**Surface glycerolipids of adult male Drosophila melanogaster by LC-MS/MS**

Whole one-week-old male fruit flies were rinsed for 30 seconds in chloroform:methanol to dissolve lipids from the body surface. The extracts were analysed by reverse-phase liquid chromatography–tandem mass spectrometry in positive ion mode. This independent method served to check lipids detected by imaging mass spectrometry on the fly cuticle.

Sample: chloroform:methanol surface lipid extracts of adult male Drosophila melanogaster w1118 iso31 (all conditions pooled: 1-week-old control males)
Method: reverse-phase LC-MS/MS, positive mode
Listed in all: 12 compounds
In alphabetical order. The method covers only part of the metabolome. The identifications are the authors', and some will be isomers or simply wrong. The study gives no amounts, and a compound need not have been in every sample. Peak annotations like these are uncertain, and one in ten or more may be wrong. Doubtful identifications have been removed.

DG 26:0
DG 28:0
DG 28:1
DG 30:1
DG 32:1
DG 32:2
TG 42:1
TG 46:1
TG 46:2
TG 48:1
TG 48:2
TG 48:3

The surface extract contains diacylglycerols of 26 to 32 total acyl carbons and triacylglycerols of 42 to 48 carbons. Identifications are based on exact mass, supported by MS/MS where available.